Polar metabolites in feces of mice gavaged with Rhizopus microsporus (HILIC, positive ion mode)

Feces were collected from mice given the fungus Rhizopus microsporus var. rhizopodiformis by oral gavage. The fungus was found enriched in people with metabolic-associated fatty liver disease and is proposed to worsen liver fat accumulation. Extracts were analysed by hydrophilic interaction chromatography with mass spectrometry in positive ion mode, which favours amino acids, nucleobases and choline-containing lipids.

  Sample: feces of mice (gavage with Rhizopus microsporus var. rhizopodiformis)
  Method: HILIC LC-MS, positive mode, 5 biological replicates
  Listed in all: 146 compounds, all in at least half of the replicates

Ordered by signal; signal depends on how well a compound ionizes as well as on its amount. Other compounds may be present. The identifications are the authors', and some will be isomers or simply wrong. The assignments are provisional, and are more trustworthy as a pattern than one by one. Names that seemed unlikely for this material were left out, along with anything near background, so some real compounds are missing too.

Hypoxanthine; Isoleucine; Proline; Creatinine; Sphingosine; Phenylalanine; LPC 18:0; Valine; 5-Aminopentanoic acid.
Cytosine; Arginine; LPC 16:0; PC 18:1_18:1; Leu-Val; CAR 16:0; SPB 18:0;O2; CAR 18:1; Leu-Ile.
Lysine; Methionine; CAR 18:0; Citrulline; Alanine; Pro-Ile; Carnitine; 1-Methylguanine; Adenosine.
Glutamic acid; Adenine; CAR 18:2; Guanine; Thiamine; Creatine; Threonine; Taurine; Pro-Val.
Tyrosine; Phe-Pro; LPE 18:0; N-Acetylarginine; CAR 16:1; Tryptophan; CAR 14:0; Deoxyinosine; Inosine.
Riboflavin; Dimethylglycine; N6,N6,N6-Trimethyllysine; Nicotinic acid; Deoxyadenosine; LPC 18:1; Ornithine; Urocanic acid; Cytidine.
N-Acetylputrescine; Urobilin; Stearoyl ethanolamide; Phe-Val; Leu-Met; N-Carbamoylputrescine; N-Acetylglucosamine; Kynurenic acid; Guanosine.
Betaine; Serine; Histidine; 2-Aminobutyric acid; 1-Methylguanosine; PC 16:0_20:4; Ala-Leu; Leu-Trp; Xanthine.
NAE 18:1; Lys-Ala; GABA; Arg-Ala; 4-Guanidinobutanoic acid; Gly-Leu; Lys-Leu; Leu-His; Leu-Gln.
Maltose; Phe-Ile; Deoxyguanosine; Guanidoacetic acid; Tauro-gamma-muricholic acid; 1-Methylnicotinamide; Arg-Leu; Pipecolic acid; LPC 14:0.
N-Acetylcadaverine; N1-Acetylspermidine; 1-Methylhistamine; 2-Piperidone; CAR 2:0; Leu-Glu; Trigonelline; N6-Acetyllysine; LPE 18:1.
Asn-Trp; Glycerophosphocholine; SM 34:1;O2; Glutamine; Methionine sulfoxide; Leu-Ala; Leu-Lys; 3-Methylhistidine; Xanthurenic acid.
Aspartic acid; Arg-Asn; Arg-Val; MG 16:0; PC O-16:0/20:4; Pro-Gly; Phe-Ala; Uridine; 1-Methylinosine.
LPC 20:4; Trimethylamine N-oxide; LPC 16:1; Lys-Val; Arg-Ser; Phosphocholine; CAR 12:0; Phe-Gly; Histamine.
PC 18:0_20:4; 3-Ureidopropionic acid; Leu-Asp; Arg-Thr; Asn-Val; Pro-Hyp; Met-Pro; Lys-Ile; 4-Hydroxyproline.
Ala-Thr; Ala-Pro; LPE 18:2; Stercobilinogen; Arg-Phe; Phenylacetylglycine; CAR 4:0;OH; Arg-His; 3-Hydroxyisovalerylcarnitine.
Asn-Ala; Arg-Asp.

Hypoxanthine and free amino acids such as isoleucine, proline, phenylalanine and valine dominate the list. Sphingosine, sphinganine (SPB 18:0;O2), lysophosphatidylcholines and long-chain acylcarnitines are also among the more abundant features.